Plasma lipid differences between day 21 and day 10 of experimental autoimmune myocarditis in vehicle-treated BALB/c mice

Experimental autoimmune myocarditis was induced in male BALB/c mice by immunization on days 0 and 7 with a cardiac alpha-myosin heavy chain peptide in complete Freund's adjuvant. This model produces T-cell-driven inflammation of the heart muscle that builds over the following weeks. These mice received only water by gavage, and plasma from separate groups taken on day 21 and day 10 was compared by positive-mode reverse-phase UPLC-MS/MS.

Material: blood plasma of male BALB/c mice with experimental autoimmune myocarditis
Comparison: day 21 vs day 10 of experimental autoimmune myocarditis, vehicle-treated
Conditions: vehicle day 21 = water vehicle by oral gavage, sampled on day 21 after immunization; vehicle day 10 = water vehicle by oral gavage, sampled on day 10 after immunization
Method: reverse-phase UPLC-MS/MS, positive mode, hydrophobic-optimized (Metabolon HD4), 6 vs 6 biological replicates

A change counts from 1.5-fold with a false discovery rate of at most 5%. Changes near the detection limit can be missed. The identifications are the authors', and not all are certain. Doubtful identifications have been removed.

Of 235 compounds tested, 17 were higher and 8 lower in “vehicle day 21” than in “vehicle day 10”.

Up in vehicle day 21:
Name,Fold,Replicates agreeing
LPC 20:0,2.9-fold,6/6
Retinol,2.8-fold,6/6
Cer 18:2;O2/22:0 (tentative),2.6-fold,6/6
CAR 10:1,2-fold,6/6
CAR 14:1 (tentative),2-fold,6/6
CAR 18:1;OH,2-fold,6/6
CAR 14:0,2-fold,6/6
CAR 18:3 (tentative),2-fold,6/6
CAR 12:0,2-fold,6/6
CAR 16:0,1.9-fold,6/6
CAR 18:2 (tentative),1.8-fold,6/6
CAR 16:0;OH,1.8-fold,6/6
CAR 20:4 (tentative),1.7-fold,6/6
CAR 15:0 (tentative),1.7-fold,6/6
CAR 18:1,1.7-fold,6/6
SM 39:1;O2 (tentative),1.6-fold,6/6
CAR 20:3 (tentative),1.6-fold,6/6

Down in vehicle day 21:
Compound,Fold,Replicates agreeing
HexCer 18:1;O2/16:0,3.9-fold,6/6
gamma-Tocopherol or beta-Tocopherol,3.5-fold,6/6
HexCer 18:1;O2/24:1 (tentative),2.7-fold,6/6
PE 18:2_18:2 (tentative),2.2-fold,6/6
PI 18:1_20:4 (tentative),1.7-fold,6/6
beta-Sitosterol,1.7-fold,6/6
alpha-Tocopherol,1.6-fold,6/6
Cer 18:1;O2/16:0,1.5-fold,6/6

A broad set of acylcarnitines, from CAR 10:1 to CAR 20:4, is higher on day 21, which points to a shift in fatty acid handling as the disease progresses. Tocopherols, beta-sitosterol and two hexosylceramides are lower. Tocopherols and beta-sitosterol come from the diet, so reduced food intake may contribute, and the two time points are different animals.